Metformin versus untreated human HepG2 liver cancer cells in 5 mM glucose medium, 12 h

HepG2 hepatocellular carcinoma cells in 5 mM glucose DMEM received 2.5 mM metformin or no drug, and intracellular metabolites were profiled by GC-MS after 12 h. At this dose metformin slows proliferation without cytotoxicity. It acts on mitochondria by inhibiting respiratory complex I.

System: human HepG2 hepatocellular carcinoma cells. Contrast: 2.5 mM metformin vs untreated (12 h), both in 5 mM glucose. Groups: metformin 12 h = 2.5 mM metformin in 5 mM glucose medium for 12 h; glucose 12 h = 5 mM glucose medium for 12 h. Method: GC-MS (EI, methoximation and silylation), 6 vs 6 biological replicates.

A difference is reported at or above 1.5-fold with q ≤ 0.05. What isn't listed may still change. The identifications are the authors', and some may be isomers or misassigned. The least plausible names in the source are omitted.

Of 30 compounds compared, 1 was higher and 1 lower in “metformin 12 h” than in “glucose 12 h”.

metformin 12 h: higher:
- Hypoxanthine: 6.7x, 6/6 agree

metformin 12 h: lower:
- Citric acid: 13x, 6/6 agree

Hypoxanthine is higher and citric acid lower in treated cells.